Title: Metabolites in pooled female Lewis rat urine by GC-MS after manual methoximation and trimethylsilylation

Spot urine from female Lewis rats was pooled, treated with urease to break down urea, extracted with cold methanol and dried. The extracts were derivatised by hand, first with methoxyamine to protect carbonyl groups and then with a trimethylsilyl reagent (BSTFA or MSTFA), and analysed by gas chromatography–mass spectrometry. Silylation makes polar metabolites such as acids, sugars and amino acids volatile enough for GC, but how well each compound reacts depends on the reagent and the reaction conditions.

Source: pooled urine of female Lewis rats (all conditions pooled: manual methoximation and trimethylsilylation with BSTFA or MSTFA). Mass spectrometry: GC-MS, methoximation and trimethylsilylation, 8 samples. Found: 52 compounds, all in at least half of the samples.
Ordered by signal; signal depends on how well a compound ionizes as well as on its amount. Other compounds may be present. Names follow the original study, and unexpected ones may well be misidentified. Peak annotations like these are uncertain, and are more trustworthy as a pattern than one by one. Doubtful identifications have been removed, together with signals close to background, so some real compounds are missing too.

rank,name
1,Phosphate
2,2-Oxoglutaric acid
3,Citric acid
4,Oxalic acid
5,Hippuric acid
6,Glucose
7,Arabinose
8,Succinic acid
9,Gluconic acid
10,Xylose
11,Mannitol
12,Aconitic acid
13,Pinitol
14,Threonic acid
15,Xylitol
16,Malic acid
17,Pantothenic acid
18,Ribose
19,Arabitol
20,Galactose
21,Ethanolamine
22,"Propane-1,2,3-tricarboxylic acid"
23,Pyroglutamic acid
24,myo-Inositol
25,Glucuronic acid
26,2-Keto-gluconic acid
27,Glycine
28,Glyceric acid
29,Fructose
30,Azelaic acid
31,Erythritol
32,Ribonic acid
33,2-Hydroxyglutaric acid
34,Pimelic acid
35,p-Cresol glucuronide
36,Glycolic acid
37,Dihydroxybutanoic acid
38,Galactonic acid
39,Glucaric acid
40,N-Acetylglucosamine
41,Sucrose
42,Galactitol
43,Fumaric acid
44,Ascorbic acid
45,Alanine
46,beta-Alanine
47,Fucose
48,Ribitol
49,Mannose
50,Indole-3-acetic acid
51,2-Deoxyribonic acid
52,Maltose

Inorganic phosphate leads the list, followed by 2-oxoglutarate and citrate; these and the other citric acid cycle intermediates succinate, malate and aconitate are excreted by the kidney in quantity. Hippuric acid, the glycine conjugate of benzoate that comes largely from gut microbes and plant-derived dietary compounds, is also prominent, while pinitol and several sugars and polyols probably reflect the diet. Urea was removed enzymatically before analysis, and peak areas depend on how efficiently each compound is silylated, so rankings between compounds are only approximate.